# PC 18:1_18:1

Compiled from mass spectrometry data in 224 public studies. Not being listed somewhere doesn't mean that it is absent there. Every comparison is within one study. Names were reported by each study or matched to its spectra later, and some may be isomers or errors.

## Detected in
- liver (Mus musculus): 14 studies
- blood serum (Mus musculus): 12 studies
- blood serum (Homo sapiens): 10 studies
- feces (Mus musculus): 9 studies
- brain (Mus musculus): 7 studies
- heart (Mus musculus): 7 studies
- blood plasma (Homo sapiens): 6 studies
- blood serum (Rattus norvegicus): 6 studies
- feces (Homo sapiens): 3 studies
- colon (Mus musculus): 3 studies
- blood serum (Bos taurus): 2 studies
- whole organism (Caenorhabditis elegans): 2 studies
- CHO-S cells (Cricetulus griseus): 2 studies
- HCT116 cells (Homo sapiens): 2 studies
- HepG2 cells (Homo sapiens): 2 studies
- breast milk (Homo sapiens): 2 studies
- intestinal contents (Larimichthys crocea): 2 studies
- embryonic fibroblasts (Mus musculus): 2 studies
- striatum (Mus musculus): 2 studies
- hippocampus (Mus musculus): 2 studies
- skin (Mus musculus): 2 studies
- cerebral cortex (Mus musculus): 2 studies
- grain (Oryza sativa): 2 studies
- blood plasma (Sus scrofa): 2 studies
- milk (Sus scrofa): 2 studies
- blood serum (Sus scrofa): 2 studies
- milk (Ailuropoda melanoleuca): 1 study
- seed (Amaranthus caudatus): 1 study
- seed (Amaranthus cruentus): 1 study
- seed (Amaranthus hypochondriacus): 1 study
- skin (Anas platyrhynchos): 1 study
- hemolymph (Apis mellifera): 1 study
- seed (Arabidopsis thaliana): 1 study
- coelomic fluid (Azumapecten farreri): 1 study
- brain (Bombus terrestris): 1 study
- hemolymph (Bombus terrestris): 1 study
- milk (Bos grunniens): 1 study
- jejunal contents (Bos taurus): 1 study
- milk (Bos taurus): 1 study
- mammary epithelial cells (Bos taurus): 1 study
- milk (Bubalus bubalis): 1 study
- milk (Camelus bactrianus): 1 study
- cultured cells (Candida albicans): 1 study
- blood plasma (Canis lupus familiaris): 1 study
- lung (Canis lupus familiaris): 1 study
- lung (Canis lupus familiaris with Toxocara canis): 1 study
- milk (Capra hircus): 1 study
- blood serum (Capra hircus): 1 study
- sperm (Crassostrea gigas): 1 study
- oocytes (Crassostrea gigas): 1 study
- CHO-K1 GS cells (Cricetulus griseus): 1 study
- CHO-K1 cells (Cricetulus griseus): 1 study
- CHO DG44 cells (Cricetulus griseus): 1 study
- CHO-DXB11 cells (Cricetulus griseus): 1 study
- larva (Danio rerio): 1 study
- intestine (Danio rerio): 1 study
- mycelium (Diaporthe nobilis with Bacillus velezensis): 1 study
- whole adult (Drosophila melanogaster): 1 study
- head (Drosophila melanogaster): 1 study
- whole body (Drosophila melanogaster): 1 study
- brain (Eleutheronema tetradactylum): 1 study
- milk (Equus asinus): 1 study
- blood plasma (Gallus gallus): 1 study
- blood plasma (Gallus gallus with Mycoplasma synoviae): 1 study
- blood serum (Gallus gallus): 1 study
- cecal contents (Gallus gallus): 1 study
- SiHa cells (Homo sapiens): 1 study
- blood (Homo sapiens): 1 study
- bronchoalveolar lavage fluid (Homo sapiens with Mycoplasma pneumoniae): 1 study
- HEK293T cells (Homo sapiens): 1 study
- iPSC-derived brain organoids (Homo sapiens): 1 study
- breast cancer xenograft (Homo sapiens with Mus musculus): 1 study
- breast cancer xenograft (Homo sapiens with Mus musculus with Gallus gallus): 1 study
- LIM1215 cells (Homo sapiens): 1 study
- diabetic foot ulcer (Homo sapiens with Staphylococcus aureus): 1 study
- AGS cells (Homo sapiens): 1 study
- NCI-H460 cells (Homo sapiens): 1 study
- left atrial appendage (Homo sapiens): 1 study
- synovial fluid (Homo sapiens): 1 study
- tear fluid (Homo sapiens): 1 study
- seminal plasma (Homo sapiens): 1 study
- N/TERT-1 cells (Homo sapiens): 1 study
- A549 cells (Homo sapiens): 1 study
- A549 cells (Homo sapiens with Alphainfluenzavirus influenzae): 1 study
- kidney (Homo sapiens): 1 study
- Hep3B cells (Homo sapiens): 1 study
- podocytes (Homo sapiens): 1 study
- gastric cancer cell lines (Homo sapiens): 1 study
- breast (Homo sapiens): 1 study
- bronchial epithelial lining fluid (Homo sapiens): 1 study
- sputum (Homo sapiens): 1 study
- Ramos cells (Homo sapiens): 1 study
- saliva (Homo sapiens): 1 study
- urine (Homo sapiens): 1 study
- B cells (Homo sapiens): 1 study
- B cells (Homo sapiens with Human gammaherpesvirus 4): 1 study
- PC-3M cells (Homo sapiens): 1 study
- patient-derived xenograft tumor (Homo sapiens with Mus musculus): 1 study
- breast tumor (Homo sapiens): 1 study
- blood plasma (Homo sapiens with Trypanosoma brucei): 1 study
- red blood cells (Homo sapiens): 1 study
- uterine fluid (Homo sapiens): 1 study
- meningioma (Homo sapiens): 1 study
- semen (Homo sapiens): 1 study
- MCF-7 cells (Homo sapiens): 1 study
- MDA-MB-231 cells (Homo sapiens): 1 study
- milk (Homo sapiens): 1 study
- glioblastoma xenograft (Homo sapiens with Mus musculus): 1 study
- regulatory T cells (Homo sapiens): 1 study
- colorectum (Homo sapiens): 1 study
- OVCAR-8 cells (Homo sapiens): 1 study
- corpus callosum (Homo sapiens): 1 study
- PANC-1 cells (Homo sapiens): 1 study
- SW1990 cells (Homo sapiens): 1 study
- Panc 10.05 cells (Homo sapiens): 1 study
- breast cancer cell lines (Homo sapiens): 1 study
- ISE6 cells (Ixodes scapularis): 1 study
- ISE6 cells (Ixodes scapularis with Anaplasma phagocytophilum): 1 study
- ISE6 cells (Ixodes scapularis with Borrelia burgdorferi): 1 study
- ISE6 cells (Ixodes scapularis with Rickettsia buchneri): 1 study
- cultured cells (Komagataella phaffii): 1 study
- cecal contents (Mus musculus): 1 study
- lung (Mus musculus): 1 study
- bone marrow-derived dendritic cells (Mus musculus): 1 study
- EO771 cells (Mus musculus): 1 study
- cancer-associated adipocytes (Mus musculus): 1 study
- sperm (Mus musculus): 1 study
- tumor-associated macrophages (Mus musculus): 1 study
- feces (Mus musculus with Rhizopus microsporus): 1 study
- bone marrow-derived osteoclasts (Mus musculus): 1 study
- BV-2 cells (Mus musculus): 1 study
- skin wound (Mus musculus): 1 study
- spleen B cells (Mus musculus): 1 study
- 4T1 tumor (Mus musculus): 1 study
- blood plasma (Mus musculus): 1 study
- MSIE cells (Mus musculus): 1 study
- C2C12 cells (Mus musculus): 1 study
- hepatocytes (Mus musculus): 1 study
- milk (Mus musculus): 1 study
- gastrocnemius muscle (Mus musculus): 1 study
- renal proximal tubule cells (Mus musculus): 1 study
- lens fiber cells (Mus musculus): 1 study
- CD8-positive T cells (Mus musculus): 1 study
- embryonic stem cells (Mus musculus): 1 study
- prostate (Mus musculus): 1 study
- kidney (Mus musculus): 1 study
- RAW264.7 cells (Mus musculus): 1 study
- bone marrow-derived megakaryocytes (Mus musculus): 1 study
- megakaryocytes (Mus musculus): 1 study
- bone marrow-derived macrophages (Mus musculus): 1 study
- macrophages (Mus musculus): 1 study
- retina (Mus musculus): 1 study
- articular cartilage (Mus musculus): 1 study
- alveolar macrophages (Mus musculus): 1 study
- colonic contents (Ovis aries): 1 study
- skeletal muscle satellite cells (Ovis aries): 1 study
- milk (Ovis aries): 1 study
- blood plasma (Rattus norvegicus): 1 study
- esophagus (Rattus norvegicus): 1 study
- myocardium (Rattus norvegicus): 1 study
- left ventricle (Rattus norvegicus): 1 study
- INS-1 cells (Rattus norvegicus): 1 study
- liver (Rattus norvegicus): 1 study
- hippocampus (Rattus norvegicus): 1 study
- cardiomyocytes (Rattus norvegicus): 1 study
- cultured cells (Saccharomyces cerevisiae): 1 study
- intestinal contents (Salmo salar): 1 study
- intestine (Seriola dumerili): 1 study
- oocytes (Sus scrofa): 1 study
- feces (Sus scrofa): 1 study
- backfat (Sus scrofa): 1 study
- placenta (Sus scrofa): 1 study
- pupa (Telenomus remus): 1 study
- larva (Thitarodes xiaojinensis): 1 study
- larva (Thitarodes xiaojinensis with Ophiocordyceps sinensis): 1 study
- fruiting body (Tremella fuciformis): 1 study
- bloodstream form (Trypanosoma brucei): 1 study
- blubber (Tursiops truncatus): 1 study
- berry (Vitis vinifera): 1 study
- rhizosphere soil (microbial community with Solanum lycopersicum): 1 study
- rhizosphere soil (microbial community with Solanum lycopersicum with Ralstonia solanacearum): 1 study

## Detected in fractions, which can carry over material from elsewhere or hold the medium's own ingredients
- cultured cells, culture medium (Acinetobacter lwoffii): 1 study
- retina, photoreceptor outer segments (Danio rerio): 1 study
- Huh7 cells, Golgi apparatus (Homo sapiens): 1 study
- Ect1/E6E7 cells, culture medium (Homo sapiens): 1 study
- Ect1/E6E7 cells, culture medium (Homo sapiens with Acinetobacter lwoffii): 1 study
- glioblastoma stem cells, culture medium (Homo sapiens): 1 study
- glioblastoma stem cells, culture medium (Homo sapiens with Rattus norvegicus): 1 study
- U251 cells, Golgi apparatus (Homo sapiens): 1 study
- U251 cells, endoplasmic reticulum (Homo sapiens): 1 study
- brain, Golgi apparatus (Homo sapiens): 1 study
- brain, synaptic vesicles (Mus musculus): 1 study
- brain, synaptic junctions (Mus musculus): 1 study
- brain organoids, culture medium (Rattus norvegicus): 1 study
- brain, crude synaptosomal fraction (Rattus norvegicus): 1 study
- brain, synaptosomes (Rattus norvegicus): 1 study
- brain, synaptic junctions (Rattus norvegicus): 1 study

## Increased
- serum of Sprague-Dawley rats; oxymatrine 160 mg/kg (8 weeks) vs untreated, both on high-fat diet: 2.2× (n=6)
- megakaryocytes differentiated in culture with thrombopoietin from bone marrow cells of C57BL/6J mice; day 3 vs day 1 of megakaryocyte differentiation: 3.8× (n=3)
- megakaryocytes differentiated in culture with thrombopoietin from bone marrow cells of C57BL/6J mice; day 7 vs day 1 of megakaryocyte differentiation: 4.1× (n=3)
- splenic CD8+ T cells from 8-week-old C57BL/6J mice, cultured in vitro; 48 h activation vs naive (0 h): 5.3× (n=3)
- splenic CD8+ T cells from 8-week-old C57BL/6J mice, cultured in vitro; 96 h after activation vs naive (0 h): 6.1× (n=3)
- dehusked grain of Hassawi red rice (Oryza sativa); hd4 mutant vs wild type: 1.6× (n=3)
- kidneys of 8-month-old female C57BL/6J mice; high-fat diet vs normal control chow: 2.2× (n=3)
- liver of mice; high-fat diet vs control diet: 1.6× (n=3)
- megakaryocytes from bone marrow of C57BL/6J mice; day 7 thrombopoietin culture vs freshly isolated day 0: 3.9× (n=3)

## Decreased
- backfat of finishing pigs; 30% DDGS diet vs control diet: 1.8× (n=6)
- blood serum of 24-week-old FVB mice; high-fat diet vs control diet, both wild type: 1.8× (n=6)
- colon tissue of male C57BL/6 mice; Daifu decoction (6.4 g/kg/day) vs water, both with DSS-induced colitis: 3.8× (n=6)
- heads of adult male Drosophila melanogaster (w1118CS); high sugar diet (7 days) vs control diet, both refed with glucose: 1.9× (n=5)
- human Hep-G2 hepatoblastoma cells; 3-bromopyruvate (2 h) vs water vehicle: 2.6× (n=4)
- human HepG2 hepatoma cells; palmitate (0.25 mM, 24 h) vs untreated: 1.7× (n=3)
- megakaryocytes from bone marrow of C57BL/6J mice; FSG67 vs DMSO vehicle, both 7 days with thrombopoietin: 2.2× (n=3)
- megakaryocytes from bone marrow of C57BL/6J mice; Triacsin C vs DMSO vehicle, both 7 days with thrombopoietin: 2.6× (n=3)